CL 74:9

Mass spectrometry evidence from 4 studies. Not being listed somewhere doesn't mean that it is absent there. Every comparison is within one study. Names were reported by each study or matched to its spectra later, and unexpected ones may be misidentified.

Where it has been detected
• heart left ventricle (Homo sapiens) [1 study]
• skin fibroblasts (Homo sapiens) [1 study]
• gastrocnemius muscle (Mus musculus) [1 study]
• heart (Mus musculus) [1 study]
• RAW264.7 cells (Mus musculus) [1 study]

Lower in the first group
• Barth syndrome (tafazzin-deficient) vs control fibroblasts [human skin fibroblasts]: 13x (n=3)